== Metabolites in human Panc 10.05 pancreatic cancer cells [1-273 of 546] ==

Panc 10.05 is a pancreatic ductal adenocarcinoma cell line. Here it was grown in culture with stable lentiviral expression of ELAPOR1, an endosome–lysosome protein proposed to suppress aggressive tumour behaviour, or with an empty vector. Samples from both conditions are pooled on this page, and their metabolites were profiled by untargeted liquid chromatography–mass spectrometry.

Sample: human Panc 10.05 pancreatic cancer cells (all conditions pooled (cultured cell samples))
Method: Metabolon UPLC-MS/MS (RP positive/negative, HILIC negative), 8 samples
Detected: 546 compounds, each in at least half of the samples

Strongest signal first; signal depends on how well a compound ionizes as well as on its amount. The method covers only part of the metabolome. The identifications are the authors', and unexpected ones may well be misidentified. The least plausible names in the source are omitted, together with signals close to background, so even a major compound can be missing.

Glutamic acid
Phosphocholine
Arginine
Glutathione
Isoleucine
Proline
Leucine
Choline
Lactic acid
Phenylalanine
PC 16:0_18:1
Creatine
Glutamine
Alanine
PC 18:1_18:1
Asparagine
trans-4-Hydroxyproline
Glycerophosphocholine
Valine
PC 18:0_18:1
Aspartic acid
Methionine
Phosphate
PC 16:0_16:1 (tentative)
SM 18:1;O2/24:1 or SM 18:2;O2/24:0 (tentative)
Nicotinamide
Threonine
PS 18:0_18:1
Lysine
PE 18:0_18:1
Palmitic acid
Serine
PE 18:1_18:1
CAR 2:0
Betaine
Stearic acid
Pantothenic acid
SM 34:1;O2
Malic acid
Oleic acid or Vaccenic acid
Tryptophan
SM 18:1;O2/24:0
PE P-16:0/18:1 (tentative)
Hypoxanthine
Cholesterol
PE 16:0_18:1
SM 18:0;O2/16:0 (tentative)
3-Hydroxy-3-methylglutaric acid
Creatinine
PE 18:0_20:4
Cer 18:1;O2/16:0
Erythronic acid (tentative)
PE P-16:0/20:4 (tentative)
CAR 4:0
SM 18:1;O2/22:0 (tentative)
PC 14:0_16:0
PE P-18:0/18:1
PC P-16:0/18:1 (tentative)
PC 16:0_20:4
Xanthine
ADMA or SDMA
Carnitine
PS 16:0_18:1
Glycerophosphoethanolamine
Glycine
Cysteine
PE P-18:0/20:4 (tentative)
N-Acetylserine
PS 18:1_18:1
Succinic acid
Deoxycarnitine
PC 16:0_16:0
Uracil
Adenosine
GABA
HexCer 18:1;O2/16:0
PE 16:1_18:1 (tentative)
myo-Inositol
PI 18:0_20:4
Uridine
PE 18:1_20:4 (tentative)
Glutathione disulfide
AMP
PC 18:0_20:4
Isocitric acid
Citric acid
N-Acetylaspartic acid
SM 42:3;O2 (tentative)
PC 16:0_18:0
Putrescine
5'-Methylthioadenosine
PC 18:1_22:6 (tentative)
PC 16:0_22:6
Sphingosine
SM 18:1;O2/14:0 or SM 16:1;O2/16:0 (tentative)
SM 18:1;O2/22:1 or SM 18:2;O2/22:0 or SM 16:1;O2/24:1 (tentative)
Inosine
Sphinganine
Guanosine
PC P-16:0/16:0 (tentative)
Cys-Gly
PI 18:1_18:1
LacCer 18:1;O2/24:1 (tentative)
SM 18:2;O2/16:0 or SM 18:1;O2/16:1 (tentative)
PC P-16:0/16:1 (tentative)
Ornithine
FA 20:1
Guanidoacetic acid
Myristic acid
Palmitoleic acid
N-Monomethylarginine
SM 18:0;O2/22:0 (tentative)
PI 16:0_18:1 (tentative)
Sulfate (tentative)
Cer 42:3;O2 (tentative)
Cer 18:0;O2/16:0
PI 18:0_18:1 (tentative)
PE 18:1_18:2 (tentative)
beta-Alanine
Citrulline
CAR 18:1
Pyroglutamic acid
CAR 16:0
N-Acetylputrescine
N6,N6,N6-Trimethyllysine
Tyrosine
PI 18:1_20:4 (tentative)
SM 41:2;O2 (tentative)
Palmitoleamide (tentative)
Mannitol or Sorbitol
CDP-choline
PE 16:0_20:4 (tentative)
CAR 5:0
LacCer 18:1;O2/16:0
Histidine
Pro-Hyp
SM 18:1;O2/23:0 (tentative)
Pyridoxamine
Adenine
Taurine
Argininosuccinic acid
CAR 3:0
Linoleamide
gamma-Glu-Glu
SM 33:1;O2 (tentative)
S-Adenosylmethionine
SM 18:0;O2/14:0 (tentative)
SM 38:1;O2 (tentative)
CMP
PC P-16:0/18:2 (tentative)
Glycerophosphoinositol (tentative)
LacCer 18:1;O2/22:0 (tentative)
PC 18:0_22:6
Hypotaurine
MG 18:1
1-Methylhistidine
PE 18:0_22:6 (tentative)
Thiamine
PG 16:0_18:1
Ribonic acid
5-Aminopentanoic acid
MG 16:0
alpha-Tocopherol
Fructose
gamma-Glu-Cys
2-Hydroxyglutaric acid
Allantoin
4-Acetamidobutanoic acid
SM 38:0;O2 (tentative)
1-Deoxysphingosine m18:1
Pyruvic acid
Gulonic acid (tentative)
Cer 18:2;O2/22:0 (tentative)
Arachidic acid
2-Oxoglutaric acid
N-Acetylglutamic acid
Cer 40:2;O2 (tentative)
PE 16:0_18:2
PE 18:1_22:6 (tentative)
FA 22:1
Glycerol 3-phosphate
PI 16:0_20:4 (tentative)
PE P-16:0/18:2 (tentative)
Nicotinamide riboside
SM 36:0;O2 (tentative)
Methionine sulfoxide
Spermidine
PC P-16:0/20:4 (tentative)
LPE 18:0
Cholesterol sulfate
PC 16:0_18:3 (tentative)
CAR 18:0
Cer 18:1;O2/18:0 (tentative)
GMP
PE 16:0_18:0 (tentative)
Linoleic acid
Glycerophosphoglycerol
Pyridoxal
N-Acetylalanine
FA 14:1
N-Acetylcysteine
PC 14:0_20:4 (tentative)
Glucose 6-phosphate
CAR 16:1 (tentative)
S-(1,2-Dicarboxyethyl)glutathione
HexCer 18:2;O2/22:0 (tentative)
Fumaric acid
UMP
Sedoheptulose 7-phosphate
Heptadecanoic acid
CAR 4:0;OH
4-Guanidinobutanoic acid
NAD+
Ethylmalonic acid
Cer 32:1;O2 (tentative)
Aconitic acid
Homoarginine
Cer 18:2;O2/16:0 (tentative)
CAR 14:0
1-Deoxysphinganine
LPC 18:0
Threonic acid
gamma-Glu-Gln
N-Acetylaspartylglutamic acid
HexCer 16:1;O2/24:1 or HexCer 18:1;O2/22:1 (tentative)
N-Acetylglucosaminylasparagine
LPE P-16:0 (tentative)
SM 35:1;O2
PS 18:0_20:4
Guanine
N-Acetylthreonine
CAR 20:1 (tentative)
Glucosamine 6-phosphate
SM 18:1;O2/18:1 or SM 18:2;O2/18:0
Glucose
Cystathionine
Cer 38:1;O2 (tentative)
PC 18:0_18:0
Methyl phosphate
FA 17:1
PE 16:0_22:6 (tentative)
N6-Methyllysine
SM 18:1;O2/18:0
SM 39:1;O2 (tentative)
N1-Acetylspermidine or N8-Acetylspermidine
Cer 18:0;O2/18:0 (tentative)
N-Acetylglutamine
1-Methyladenosine
S-Methylglutathione
Kynurenine
CAR 6:0
Phytosphingosine
N-Acetylneuraminic acid
Pro-Gly
Pi-Methylimidazoleacetic acid
Homocysteine
Orotidine
PG 18:0_18:1
Thymidine
PI 16:1_18:1 (tentative)
Glycerophosphoserine (tentative)
LPE P-18:0 (tentative)
Pipecolic acid
UDP
3-Ureidopropionic acid
Spermine
Dimethylglycine
Pterin
N-Acetylglucosamine 6-phosphate
PE 16:0_16:0 (tentative)
7-Methylguanine
UDP-glucose
HexCer 18:0;O2/18:0 (tentative)

Amino acids, glutathione, phosphocholine and choline rank near the top. These reflect amino acid uptake from the medium, the cell's redox buffer and phosphatidylcholine synthesis. Many phosphatidylcholine, phosphatidylethanolamine and sphingomyelin species come next, which fits whole cultured cells.